Leaf versus fine-root metabolites of false oat-grass (Arrhenatherum elatius) in a grassland biodiversity experiment

False oat-grass plants were harvested at peak biomass from plots of a long-running grassland biodiversity experiment near Jena, Germany, where plots hold from one to sixty sown species. Leaves and washed fine roots (under 2 mm) of the same individuals were freeze-dried, extracted in aqueous methanol and profiled by reversed-phase LC-MS in positive mode. Plots of all diversity levels are combined, so this is a comparison between organs. Compound names were predicted from fragmentation spectra by software and are tentative.

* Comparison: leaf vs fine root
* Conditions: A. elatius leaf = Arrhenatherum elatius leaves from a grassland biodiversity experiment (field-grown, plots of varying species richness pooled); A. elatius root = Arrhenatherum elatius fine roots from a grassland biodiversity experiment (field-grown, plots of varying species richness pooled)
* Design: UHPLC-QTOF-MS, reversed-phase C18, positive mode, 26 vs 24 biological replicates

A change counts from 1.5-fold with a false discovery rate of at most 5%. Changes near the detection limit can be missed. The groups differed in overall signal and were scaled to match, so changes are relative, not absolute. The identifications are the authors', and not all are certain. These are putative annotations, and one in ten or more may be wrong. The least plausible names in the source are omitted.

Of 65 compounds tested, 8 were higher and 4 lower in “A. elatius leaf” than in “A. elatius root”.

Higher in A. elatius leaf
{"Name": "gamma-Glu-Phe", "Fold change": "13x", "Replicates agreeing": "2/2"}
{"Name": "LPC 18:3", "Fold change": "11x", "Replicates agreeing": "26/26"}
{"Name": "LPE 18:3", "Fold change": "8.1x", "Replicates agreeing": "26/26"}
{"Name": "Aspartic acid", "Fold change": "5.8x", "Replicates agreeing": "26/26"}
{"Name": "Roseoside", "Fold change": "4.9x", "Replicates agreeing": "26/26"}
{"Name": "3-O-Feruloylquinic acid", "Fold change": "3.5x", "Replicates agreeing": "26/26"}
{"Name": "Tyrosine", "Fold change": "2.7x", "Replicates agreeing": "26/26"}
{"Name": "LPC 16:0", "Fold change": "1.8x", "Replicates agreeing": "26/26"}

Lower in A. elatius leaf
{"Metabolite": "p-Coumaroylputrescine", "Fold change": "10x", "Replicates agreeing": "3/3"}
{"Metabolite": "Glutamine", "Fold change": "6.4x", "Replicates agreeing": "26/26"}
{"Metabolite": "Stachydrine", "Fold change": "2.9x", "Replicates agreeing": "26/26"}
{"Metabolite": "Vanillic acid", "Fold change": "1.8x", "Replicates agreeing": "19/19"}

Lysolipids carrying linolenic acid (LPC 18:3, LPE 18:3) are higher in leaves, which fits the chloroplast membranes being rich in 18:3. Glutamine and p-coumaroylputrescine are higher in fine roots. Roots were washed out of soil, so small differences of around twofold should be read cautiously.